== PE 40:4 ==

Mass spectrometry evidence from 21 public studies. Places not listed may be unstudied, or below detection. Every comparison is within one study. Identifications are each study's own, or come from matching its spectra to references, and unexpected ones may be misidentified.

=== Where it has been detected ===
- blood plasma (Homo sapiens) [2 studies]
- liver (Mus musculus) [2 studies]
- adult (Caenorhabditis elegans) [1 study]
- CHO-K1 cells (Cricetulus griseus) [1 study]
- iPSC-derived neural cells (Homo sapiens) [1 study]
- neuroblastoma PDX-derived organoid cells (Homo sapiens) [1 study]
- breast milk (Homo sapiens) [1 study]
- esophageal squamous cell carcinoma cells (Homo sapiens) [1 study]
- brain organoids (Homo sapiens) [1 study]
- corpus callosum (Homo sapiens) [1 study]
- blood serum (Mus musculus) [1 study]
- C2C12 cells (Mus musculus) [1 study]
- hepatocytes (Mus musculus) [1 study]
- inner ear (Mus musculus) [1 study]
- brown adipose tissue (Mus musculus) [1 study]
- ovary (Mytilus edulis) [1 study]
- testis (Mytilus edulis) [1 study]
- blood serum (Sus scrofa) [1 study]

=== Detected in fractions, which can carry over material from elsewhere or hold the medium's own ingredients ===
- BV-2 cells, culture medium (Mus musculus) [1 study]

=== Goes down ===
- high-MUFA diet vs low-fat diet, both under cold exposure with calorie restriction, in interscapular brown adipose tissue of mice: 1.8× (n=5)

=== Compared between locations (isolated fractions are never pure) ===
- ovary vs testis, in Mytilus edulis: 2.3× lower (n=43)